**Positive-mode metabolites in blood plasma of unexposed beef calves (Bos taurus)**

Beef calves that received no microplastics served as controls in a feeding study, and their jugular blood plasma was collected before morning feeding. Metabolites were extracted with cold methanol–acetonitrile and profiled by untargeted reverse-phase liquid chromatography–mass spectrometry in positive ion mode, which favours amines, amino acids, choline lipids and acylcarnitines.

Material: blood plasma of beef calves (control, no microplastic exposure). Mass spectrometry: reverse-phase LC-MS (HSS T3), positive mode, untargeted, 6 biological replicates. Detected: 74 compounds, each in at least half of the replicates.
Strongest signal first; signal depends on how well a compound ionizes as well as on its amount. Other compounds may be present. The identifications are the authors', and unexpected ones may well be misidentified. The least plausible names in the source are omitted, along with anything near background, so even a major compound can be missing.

rank	metabolite
1	LPC 18:2
2	LPC 18:1
3	Isoleucine
4	Tryptophan
5	Phenylalanine
6	LPC 16:0
7	LPC 20:4
8	LPC 16:1
9	Kynurenine
10	Creatine
11	Methionine
12	LPC 20:3
13	CAR 2:0
14	LPC 15:0
15	Proline
16	Arginine
17	Creatinine
18	Alanine
19	Trimethylamine N-oxide
20	LPC 18:3
21	Phenylacetylglycine
22	Carnitine
23	LPC 17:0
24	Pyroglutamic acid
25	Hippuric acid
26	Glutamine
27	CAR 3:0
28	Lysine
29	Citrulline
30	Glycerophosphocholine
31	N6,N6,N6-Trimethyllysine
32	S1P d18:1
33	Bilirubin
34	Nicotinamide
35	Ornithine
36	CAR 16:0
37	5-Hydroxyindoleacetic acid
38	Taurine
39	Pro-Hyp
40	CAR 18:1
41	CAR 10:0
42	CAR 5:0
43	Glutarylcarnitine
44	Leu-Leu
45	CAR 4:0
46	CAR 16:1
47	Sphingosine
48	Deoxycarnitine
49	Indole-3-propionic acid
50	3-Hydroxyisovalerylcarnitine
51	CAR 14:1
52	Uridine
53	Glycine
54	3-Ureidoisobutyric acid
55	3-Ureidopropionic acid
56	Glycodeoxycholic acid
57	Carnosine
58	CAR 8:0
59	CAR 18:0
60	Uracil
61	Acetylglycine
62	Cytidine
63	CAR 18:2
64	Biliverdin
65	Glycocholic acid
66	CAR 12:0
67	Indole-3-acetic acid
68	Ala-Leu
69	1-Methylinosine
70	7-Methylguanosine
71	CAR 6:0
72	Ile-Ile
73	Guanosine
74	Adenosine

Lysophosphatidylcholines, led by the 18:2 and 18:1 species, give the strongest signals, followed by essential amino acids such as isoleucine, tryptophan and phenylalanine. A wide series of acylcarnitines from acetylcarnitine to long-chain species is detected, and the gut-microbial co-metabolites hippuric acid, phenylacetylglycine and indole-3-propionic acid are also present. Signal in positive mode depends strongly on ionization efficiency, so lipids and amines are favoured in this ranking.